# TG 20:4_34:1

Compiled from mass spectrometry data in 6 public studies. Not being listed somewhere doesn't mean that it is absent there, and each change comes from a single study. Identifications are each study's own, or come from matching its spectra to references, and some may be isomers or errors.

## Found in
- N/TERT-1 cells (Homo sapiens)  1 study
- 786-O xenograft tumor (Homo sapiens with Mus musculus)  1 study
- blood serum (Homo sapiens)  1 study
- blood plasma (Homo sapiens)  1 study
- breast cancer cell lines (Homo sapiens)  1 study
- EO771 cells (Mus musculus)  1 study

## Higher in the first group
- EDTA blood plasma of adults; acute COVID-19 (at hospital admission) vs healthy controls: 1.7-fold (n=28)
- mouse EO771 breast cancer cells; palmitoleic acid (5 µM, 2 days) vs DMSO: 4-fold (n=3)